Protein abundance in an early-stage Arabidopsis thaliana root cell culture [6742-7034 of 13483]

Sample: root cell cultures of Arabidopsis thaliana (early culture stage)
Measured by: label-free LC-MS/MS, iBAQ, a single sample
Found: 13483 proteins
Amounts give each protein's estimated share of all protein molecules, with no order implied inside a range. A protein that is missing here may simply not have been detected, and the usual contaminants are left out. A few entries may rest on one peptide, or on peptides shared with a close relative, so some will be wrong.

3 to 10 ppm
4-coumarate--CoA ligase-like 2 (4CLL2); ADP,ATP carrier protein 3, mitochondrial (AAC3); Indole-3-acetaldehyde oxidase (AAO2); ABC transporter A family member 2 (ABCA2); ABC transporter C family member 5 (ABCC5); ABC transporter E family member 1 (ABCE1); Acetyl-CoA acetyltransferase 1 (ACCT1); AT-hook motif nuclear-localized protein 11 (AHL11); AT-hook motif nuclear-localized protein 17 (AHL17); Putative ALA-interacting subunit 4 (ALIS4); Actin-related protein 2/3 complex subunit 1A (ARPC1A); Uncharacterized protein (At1g01725); Pre-mRNA-splicing factor 18 (At1g03140); Ypt/Rab-GAP domain of gyp1p superfamily protein (At1g04830); Hexokinase-1 protein (At1g05205); Ribosomal protein L1p/L10e family (At1g06380); Tropinone reductase homolog At1g07440 (At1g07440); Uncharacterized protein At1g10890 (At1g10890); Protein kinase superfamily protein (At1g11390); F-box/FBD/LRR-repeat protein At1g13570 (At1g13570); B-block binding subunit of TFIIIC (At1g17450); RRM domain-containing protein (At1g17640).
Probable methyltransferase PMT28 (At1g19430); GYF domain-containing protein (At1g24300); Prefoldin chaperone subunit family protein (At1g26660); At1g27000/T7N9_6 (At1g27000); AT1G27540; Ubiquitin system component Cue protein (At1g27750); (thale cress) hypothetical protein (At1g28510); At1g29530 (At1g29530); At1g44770 (At1g44770); non-specific serine/threonine protein kinase (At1g56145); AT1G58220; NADP-dependent oxidoreductase domain-containing protein (At1g59960); Class I peptide chain release factor (At1g62850); (thale cress) hypothetical protein (At1g80890); At2g02370/T16F16.16 (At2g02370); Glucose-inhibited division family A protein (At2g13440); At2g17350 (At2g17350); Putative poly(A) polymerase (At2g17580); Uncharacterized protein At2g18850 (At2g18850); (thale cress) hypothetical protein (At2g20920); Cyclin delta-3 (At2g23370); B3 domain-containing protein REM-like 1 (At2g24690).
TRAF-like family protein (At2g25320); AFG1-like ATPase family protein (At2g25530); Emb1381 (At2g31340); AT2G40070 protein (At2g40070); (thale cress) hypothetical protein (At2g40800); (thale cress) hypothetical protein (At2g41650); Endochitinase At2g43590 (At2g43590); Alcohol dehydrogenase transcription factor Myb/SANT-like family protein (At2g44730); Dihydroorotate dehydrogenase (DUF3598) (At2g44760); Expressed protein (At2g44870); Uncharacterized protein (At2g46490); Uncharacterized protein (At2g48090); GPI ethanolamine phosphate transferase 1 (At3g01380); Pentatricopeptide repeat-containing protein At3g02490, mitochondrial (At3g02490); ADP-ribosylation factor (At3g03120); Uncharacterized protein At3g03140 (At3g03140); SEC-C motif protein (At3g04950); (thale cress) hypothetical protein (At3g07790); KH domain-containing protein At3g08620 (At3g08620); Uncharacterized protein (At3g09860); Alpha/beta-Hydrolases superfamily protein (At3g10840); AT3G12570 protein (At3g12570).
SMAD/FHA domain-containing protein (At3g13780); GPI-anchored adhesin-like protein (At3g14172); Pectin lyase-like superfamily protein (At3g16850); Probable sugar phosphate/phosphate translocator At3g17430 (At3g17430); Uncharacterized protein (At3g17460); Dipeptide epimerase (At3g18270); Protein kinase domain-containing protein (At3g19300); Amino-terminal region of chorein (At3g20720); Mitochondrial thiamine diphosphate carrier 1 (At3g21390); dCTP pyrophosphatase 1 (At3g25400); Methyltransferase (At3g28460); Mitochondrial import inner membrane translocase subunit TIM50 (At3g29760); Initiation factor 4F subunit (DUF1350) (At3g43540); GDSL esterase/lipase At3g48460 (At3g48460); AT3G48770; Pre-mRNA-splicing factor (At3g56720); F-box protein At3g57590 (At3g57590); F-box/LRR-repeat protein At3g58930 (At3g58930); Elongation factor (At3g59670); Uncharacterized protein At3g60380 (At3g60380); Uncharacterized protein AT4g01210 (At4g01210); Glycoside hydrolase family 19 catalytic domain-containing protein (At4g01700).
F-box protein At4g02760 (At4g02760); At4g06536 (At4g06536); Glutaredoxin-like protein (At4g08280); (thale cress) hypothetical protein (At4g08690); Uncharacterized protein AT4g13270 (At4g13270); F-box/LRR-repeat protein At4g14096 (At4g14096); PPIase cyclophilin-type domain-containing protein (At4g17070); Uncharacterized protein At4g17790 (At4g17790); NAD(P)-binding Rossmann-fold superfamily protein (At4g18810); glucose-6-phosphate 1-epimerase (At4g23730); Transcription elongation factor (TFIIS) family protein (At4g24200); Probable caffeoyl-CoA O-methyltransferase At4g26220 (At4g26220); At4g26810 (At4g26810); CRS2-associated factor 1, mitochondrial (At4g31010); Apple domain-containing protein (At4g33380); Pathogenesis-related thaumatin superfamily protein (At4g36010); Probable LRR receptor-like serine/threonine-protein kinase At4g36180 (At4g36180); Trichohyalin like protein (At4g36520); Cytochrome P450 like protein (At4g37330); Uncharacterized protein At4g37920 (At4g37920); Signal transducer, putative (DUF3550/UPF0682) (At4g40050); mRNA guanylyltransferase (At5g01290).
Methyltransferase (At5g01710); At5g04070 (At5g04070); AT5G04840; Zinc finger CCCH domain-containing protein 52 (At5g06770); HXXXD-type acyl-transferase family protein (At5g07860); Uncharacterized protein At5g07970 (At5g07970); Probable LRR receptor-like serine/threonine-protein kinase At5g10290 (At5g10290); Serine/threonine-protein phosphatase 7 inactive homolog (At5g10900); Zinc finger CCCH domain-containing protein 55 (At5g12440); GDSL esterase/lipase At5g14450 (At5g14450); Regulator of chromosome condensation (RCC1) family with FYVE zinc finger domain-containing protein (At5g19420); (thale cress) hypothetical protein (At5g19590); Peptidyl-prolyl cis-trans isomerase G (At5g22280); (thale cress) hypothetical protein (At5g23340); Mitochondrial transcription termination factor family protein (At5g23930); AT5G37380; AT5g45020/K21C13_21 (At5g45020); FAD-dependent oxidoreductase domain-containing protein 1 (At5g48440); Fanconi anemia group I-like protein (At5g49110); AT5G51350; (thale cress) hypothetical protein (At5g54920); Inositol 3-kinase (At5g58730).
(thale cress) hypothetical protein (At5g58750); Glycosyltransferase (At5g59070); DCD (Development and Cell Death) domain protein (At5g61910); Tic22-like family protein (At5g62650); Nucleic acid-binding, OB-fold-like protein (At5g63690); fructose-bisphosphatase (At5g64380); Autophagy-related protein 8f (ATG8F); RING-H2 finger protein ATL48 (ATL48); Histone-lysine N-methyltransferase ATXR4 (ATXR4); AUGMIN subunit 1 (AUG1); Auxilin-related protein 1 (AUXI1); Serine/threonine protein phosphatase 2A 59 kDa regulatory subunit B' gamma isoform (B'GAMMA); Beta-amylase 8 (BAM8); Bax inhibitor 1 (BI-1); Protein BASIC PENTACYSTEINE6 (BPC6); BTB/POZ and MATH domain-containing protein 5 (BPM5); Protein BREAST CANCER SUSCEPTIBILITY 1 homolog (BRCA1); Callose synthase 2 (CALS2); Calmodulin-binding transcription activator 1 (CAMTA1); DUF21 domain-containing protein At4g14240 (CBSDUF1); Cyclin-dependent kinase F-1 (CDKF-1); CRM-domain containing factor CFM3B, chloroplastic (CFM3B).
Chloroplast protein FOR GROWTH AND FERTILITY 1 (CGF1); Probable helicase CHR10 (CHR10); ISWI chromatin-remodeling complex ATPase CHR17 (CHR17); Protein CHROMATIN REMODELING 5 (CHR5); Casein kinase 1-like protein 3 (CKL3); SNF2 domain-containing protein CLASSY 3 (CLSY3); Probable cyclic nucleotide-gated ion channel 6 (CNGC6); Cytochrome c oxidase assembly protein COX11, mitochondrial (COX11); Cycloeucalenol cycloisomerase (CPI1); RNA polymerase II C-terminal domain phosphatase-like 3 (CPL3); CDPK-related kinase 4 (CRK4); Cellulose synthase-like protein D5 (CSLD5); Cleavage stimulating factor 64 (CSTF64); Serine/threonine-protein kinase CTR1 (CTR1); Probable carboxylesterase 13 (CXE13); Cyclin-D3-2 (CYCD3-2); CYP705A33; CYP81K1; Steroid (22S)-hydroxylase (CYP90B1); Protein DA1-related 6 (DAR6); Decapping 5-like protein (DCP5-L); AP-3 complex subunit delta (DELTA-ADR).
Diacylglycerol kinase 3 (DGK3); Transcription factor-like protein DPA (DPA); E3 ubiquitin protein ligase DRIP2 (DRIP2); Transcription factor E2FB (E2FB); Protein ENHANCED DISEASE RESISTANCE 2 (EDR2); Protein EDS1 (EDS1); UPF0725 protein EMB2204 (EMB2204); EMB260; Early nodulin-like protein 16 (ENODL16); PX domain-containing protein EREX (EREX); Flowering time control protein FCA (FCA); Fimbrin-1 (FIM1); Fimbrin-3 (FIM3); 6-phosphofructo-2-kinase/fructose-2,6-bisphosphatase (FKFBP); Protein FLX-like 2 (FLXL2); Protein FAR1-RELATED SEQUENCE 3 (FRS3); Ferredoxin-thioredoxin reductase subunit A2, chloroplastic (FTRA2); Gibberellin 2-beta-dioxygenase 6 (GA2OX6); UDP-glucuronate 4-epimerase 2 (GAE2); Thioredoxin M3, chloroplastic (GAT1); Probable galacturonosyltransferase 6 (GAUT6); eIF-2-alpha kinase GCN2 (GCN2).
Heterodimeric geranylgeranyl pyrophosphate synthase large subunit 1, chloroplastic (GGPPS1); GRF1-interacting factor 1 (GIF1); Peroxisomal (S)-2-hydroxyacid oxidase GLO4 (GLO4); Transcription factor GTE8 (GTE8); Biotin--protein ligase 1, chloroplastic (HCS1); Homeobox-leucine zipper protein HDG12 (HDG12); Glutamyl-tRNA reductase 1, chloroplastic (HEMA1); HIPL2 protein (HIPL2); Protein HIRA (HIRA); HVA22-like protein c (HVA22C); Isopentenyl phosphate kinase (IPK); Inositol-3-phosphate synthase isozyme 2 (IPS2); Serine/threonine-protein kinase/endoribonuclease IRE1b (IRE1B); Beta-1,4-xylosyltransferase IRX14 (IRX14); Kinesin-like protein KIN-14D (KIN14D); Kinesin-like protein KIN-14S (KIN14S); Kinesin-like protein KIN-UB (KINUB); Protein LIGHT-DEPENDENT SHORT HYPOCOTYLS 6 (LSH6); WD repeat-containing protein LWD2 (LWD2); Protein LYK5 (LYK5); 65-kDa microtubule-associated protein 5 (MAP65-5); Methyl-CpG-binding domain-containing protein 2 (MBD2).
Monodehydroascorbate reductase 3 (MDAR3); Probable mediator of RNA polymerase II transcription subunit 19b (MED19B); MAR-binding filament-like protein 1 (MFP1); Monogalactosyldiacylglycerol synthase 1, chloroplastic (MGD1); Protein METABOLIC NETWORK MODULATOR 1 (MNM1); Monooxygenase 1 (MO1); Transcription factor MYB30 (MYB30); Protein NBR1 homolog (NBR1); Nibrin homolog (NBS1); Alternative NAD(P)H-ubiquinone oxidoreductase C1, chloroplastic/mitochondrial (NDC1); Protein NUCLEAR FUSION DEFECTIVE 2 (NFD2); Nuclear transcription factor Y subunit B-1 (NFYB1); Protein NO VEIN (NOV); Phototropic-responsive NPH3 family protein NPY1 (NPY1); Nudix hydrolase 15, mitochondrial (NUDT15); Nudix hydrolase 9 (NUDT9); Protein OBERON 4 (OBE4); Protein OSB2, chloroplastic (OSB2); Serine/threonine-protein kinase PBL27 (PBL27); Serine/threonine-protein kinase PBL35 (PBL35); Pentatricopeptide repeat-containing protein At3g29230 (PCMP-E27); Plant cysteine oxidase 2 (PCO2).
Glutathione gamma-glutamylcysteinyltransferase 2 (PCS2); Peroxidase 63 (PER63); CDP-diacylglycerol--glycerol-3-phosphate 3-phosphatidyltransferase 2 (PGPS2); Phenolic glucoside malonyltransferase 2 (PMAT2); Probable pectinesterase/pectinesterase inhibitor 7 (PME7); DNA polymerase lambda (POLL); Proline dehydrogenase 1, mitochondrial (POX1); Serine/threonine-protein phosphatase PP2A-5 catalytic subunit (PP2A5); Presequence protease 2, chloroplastic/mitochondrial (PREP2); Protein PLASTID TRANSCRIPTIONALLY ACTIVE 14 (PTAC14); PTI1-like tyrosine-protein kinase 3 (PTI13); U-box domain-containing protein 25 (PUB25); U-box domain-containing protein 62 (PUB62); Mitochondrial uncoupling protein 5 (PUMP5); Plant UBX domain-containing protein 9 (PUX9); Abscisic acid receptor PYL4 (PYL4); Glutaminyl-peptide cyclotransferase (QCT); GPN-loop GTPase QQT1 (QQT1); RNA-binding protein 1 (RBP1); LRR receptor-like serine/threonine-protein kinase RGI2 (RGI2); DNA-binding protein RHL1 (RHL1); Putative E3 ubiquitin-protein ligase RING1a (RING1A).
Large ribosomal subunit protein bL20c (rpl20); Large ribosomal subunit protein uL29c (RPL29); Large ribosomal subunit protein P2w (RPP2D); Subtilisin-like protease SBT6.1 (SBT6.1); Exocyst complex component SEC15A (SEC15A); Protein transport protein Sec61 subunit gamma-3 (SEC61G3); E3 ubiquitin-protein ligase SP1 (SP1); Protein STRUBBELIG-RECEPTOR FAMILY 8 (SRF8); Protein SHI RELATED SEQUENCE 1 (SRS1); DExH-box ATP-dependent RNA helicase DExH16, mitochondrial (SUV3); Histone-lysine N-methyltransferase, H3 lysine-9 specific SUVH4 (SUVH4); Probable inactive histone-lysine N-methyltransferase SUVR2 (SUVR2); Histone-lysine N-methyltransferase SUVR5 (SUVR5); SWR1-complex protein 4 (SWC4); Transcription factor TGA2 (TGA2); Protein TRIGALACTOSYLDIACYLGLYCEROL 4, chloroplastic (TGD4); Tobamovirus multiplication protein 3 (TOM3); tRNase Z TRZ1 (TRZ1); Ubiquitin-conjugating enzyme E2 5 (UBC5); UDP-glycosyltransferase 79B9 (UGT79B9); E3 ubiquitin-protein ligase UPL4 (UPL4); UDP-rhamnose/UDP-galactose transporter 1 (URGT1).
Vacuolar protein sorting-associated protein 35A (VPS35A); Scar-like domain-containing protein WAVE 5 (WAVE5); Protein WEAK CHLOROPLAST MOVEMENT UNDER BLUE LIGHT 1 (WEB1); Myosin-14 (XI-H); Myosin-15 (XI-I); Zinc transporter 11 (ZIP11); Centromere/kinetochore protein zw10 homolog (ZW10).